# Propionyl-CoA

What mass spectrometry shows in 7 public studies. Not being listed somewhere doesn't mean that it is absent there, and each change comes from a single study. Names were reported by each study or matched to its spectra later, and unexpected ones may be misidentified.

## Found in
  young adult (Caenorhabditis elegans) — 1 study
  cultured cells (Escherichia coli) — 1 study
  HEK293 cells (Homo sapiens) — 1 study
  MCF-7 cells (Homo sapiens) — 1 study
  MDA-MB-231 cells (Homo sapiens) — 1 study
  bone marrow-derived dendritic cells (Mus musculus) — 1 study
  liver (Mus musculus) — 1 study
  cultured cells (Saccharomyces cerevisiae) — 1 study

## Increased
  Escherichia coli K-12 cells grown in shake flasks; fumarate vs glucose as carbon source: 1.5x (n=3)

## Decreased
  Escherichia coli K-12 cells grown in shake flasks; stationary phase (1 d) vs exponential phase, on glucose: 28x (n=3)
  Escherichia coli K-12 cells grown in shake flasks; stationary phase (3 d) vs exponential phase, on glucose: 14x (n=3)